Ala-Val

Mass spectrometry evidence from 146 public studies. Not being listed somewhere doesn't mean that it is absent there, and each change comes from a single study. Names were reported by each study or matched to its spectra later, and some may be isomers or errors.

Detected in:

- feces (Mus musculus) | 23 studies
- feces (Homo sapiens) | 16 studies
- liver (Mus musculus) | 6 studies
- cecal contents (Mus musculus) | 5 studies
- rumen fluid (Bos taurus) | 3 studies
- colon contents (Mus musculus) | 3 studies
- leaf (Arabidopsis thaliana) | 2 studies
- cecal contents (Gallus gallus) | 2 studies
- saliva (Homo sapiens) | 2 studies
- blood serum (Mus musculus) | 2 studies
- rumen fluid (Ovis aries) | 2 studies
- cecal contents (Rattus norvegicus) | 2 studies
- feces (Rattus norvegicus) | 2 studies
- intestinal contents (Acrossocheilus fasciatus) | 1 study
- salivary gland (Aedes aegypti) | 1 study
- cultured cells (Alexandrium pacificum) | 1 study
- jejunal contents (Anas platyrhynchos) | 1 study
- feces (Andrias davidianus) | 1 study
- leaf (Arabidopsis thaliana with Botrytis cinerea) | 1 study
- leaf (Arabidopsis thaliana with Pseudomonas syringae) | 1 study
- polyp (Aurelia coerulea) | 1 study
- polyp (Aurelia coerulea with Bacillus paramycoides) | 1 study
- fruiting body (Auricularia heimuer) | 1 study
- whole organism (Bombyx mori) | 1 study
- liver (Bos grunniens) | 1 study
- rectal contents (Bos taurus) | 1 study
- blood serum (Bos taurus) | 1 study
- colostrum (Bos taurus) | 1 study
- inflorescence (Cannabis sativa) | 1 study
- skeletal muscle (Capra hircus) | 1 study
- liver (Capra hircus) | 1 study
- rumen fluid (Capra hircus) | 1 study
- seed (Chenopodium album) | 1 study
- seed (Chenopodium formosanum) | 1 study
- seed (Chenopodium quinoa) | 1 study
- leaf (Chimonobambusa quadrangularis) | 1 study
- cultured cells (Chlorella) | 1 study
- intestine (Ctenopharyngodon idella) | 1 study
- mycelium (Cytospora chrysosperma) | 1 study
- bulbil (Dioscorea polystachya) | 1 study
- cultured cells (Escherichia coli) | 1 study
- breast muscle (Gallus gallus) | 1 study
- jejunal contents (Gallus gallus) | 1 study
- leaf (Glycine max) | 1 study
- root (Glycine max) | 1 study
- seed (Glycine max) | 1 study
- stem (Glycine max) | 1 study
- cultured cells (Hannaella zeae) | 1 study
- cultured cells (Helicobacter pylori) | 1 study
- HK-2 cells (Homo sapiens) | 1 study
- skin fibroblasts (Homo sapiens) | 1 study
- A549 cells (Homo sapiens) | 1 study
- A549 cells (Homo sapiens with Alphainfluenzavirus influenzae) | 1 study
- AGS cells (Homo sapiens with Helicobacter pylori) | 1 study
- AGS cells (Homo sapiens) | 1 study
- activated T cells (Homo sapiens) | 1 study
- colorectum (Homo sapiens) | 1 study
- cultured cells (Klebsiella pneumoniae) | 1 study
- leaf (Medicago sativa) | 1 study
- cultured cells (Microcystis aeruginosa) | 1 study
- intestinal contents (Micropterus salmoides) | 1 study
- chondrocytes (Mus musculus) | 1 study
- duodenal contents (Mus musculus) | 1 study
- jejunal contents (Mus musculus) | 1 study
- ileal contents (Mus musculus) | 1 study
- hematopoietic stem cells (Mus musculus) | 1 study
- femur (Mus musculus) | 1 study
- feces (Mus musculus with Rhizopus microsporus) | 1 study
- colon (Mus musculus) | 1 study
- hepatocellular carcinoma (Mus musculus) | 1 study
- jejunum (Mus musculus) | 1 study
- feces (Mus musculus with Limosilactobacillus fermentum) | 1 study
- intestine (Mus musculus) | 1 study
- intestinal contents (Mus musculus) | 1 study
- intestinal contents (Mus musculus with Escherichia coli) | 1 study
- kidney (Mus musculus) | 1 study
- CD8-positive T cells (Mus musculus) | 1 study
- bone marrow stromal cells (Mus musculus) | 1 study
- leaf (Nicotiana benthamiana) | 1 study
- cultured cells (Nostoc sp.) | 1 study
- liver (Oncorhynchus mykiss) | 1 study
- longissimus dorsi muscle (Oryctolagus cuniculus) | 1 study
- feces (Ovis aries) | 1 study
- rumen contents (Ovis aries) | 1 study
- longissimus dorsi muscle (Ovis aries) | 1 study
- hemolymph (Plagiodera versicolora) | 1 study
- colon (Rattus norvegicus) | 1 study
- blood serum (Rattus norvegicus) | 1 study
- cultured cells (Salmonella enterica) | 1 study
- shoot (Secale cereale) | 1 study
- intestinal contents (Siniperca chuatsi) | 1 study
- fruit (Solanum lycopersicum) | 1 study
- biceps femoris muscle (Sus scrofa) | 1 study
- colon contents (Sus scrofa) | 1 study
- pupa (Telenomus remus) | 1 study
- feces (Trachemys scripta elegans) | 1 study
- anther (Triticum aestivum with Fusarium graminearum) | 1 study
- mycelium (Verticillium dahliae) | 1 study
- pasture forage (microbial community) | 1 study
- cultured cells (microbial community) | 1 study
- compost (microbial community with Agaricus bisporus) | 1 study
- hindgut (microbial community with Bombus terrestris) | 1 study

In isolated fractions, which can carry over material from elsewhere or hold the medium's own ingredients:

- cultured cells, culture medium (Saccharomyces cerevisiae) | 2 studies
- cultured cells, culture medium (Akkermansia muciniphila) | 1 study
- cell suspension culture, soluble fraction (Arabidopsis thaliana) | 1 study
- duodenum, mucus (Camelus bactrianus) | 1 study
- cultured cells, culture medium (Enterococcus faecium) | 1 study
- cultured cells, culture medium (Limosilactobacillus fermentum) | 1 study
- cultured cells, culture medium (Saccharomyces cerevisiae with Weissella confusa) | 1 study
- cultured cells, culture medium (Weissella confusa) | 1 study
- synthetic bacterial community culture, culture medium (microbial community) | 1 study

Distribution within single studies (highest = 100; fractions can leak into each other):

- Camelus bactrianus: duodenum mucus 100, ileum mucus 3, jejunum mucus 2

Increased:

- 24 h activation vs naive (0 h) [splenic CD8+ T cells from 8-week-old C57BL/6J mice, cultured in vitro]: 2.8x (n=3)

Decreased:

- expansion stage (115 days) vs initiation stage (70 days) [bulbils of field-grown Tiegun yam (Dioscorea polystachya)]: 2.4x (n=6)
- after vs before S. cerevisiae F23 cultivation in Weissella-conditioned medium [culture supernatant of Saccharomyces cerevisiae F23 vs culture supernatant of Weissella confusa AR1038 grown in YPDM, filter-sterilized]: 5.1x (n=3)
- cefaclor exposure vs no antibiotic [feces of male C57BL/6J mice]: 1.9x (n=10)

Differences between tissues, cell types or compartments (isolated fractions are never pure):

- colonic vs duodenal contents, control mice [Mus musculus]: 7.8x lower (n=6)
- ileal vs duodenal Peyer's patches [Camelus bactrianus mucus]: 30x lower (n=6)
- jejunal vs duodenal Peyer's patches [Camelus bactrianus mucus]: 51x lower (n=6)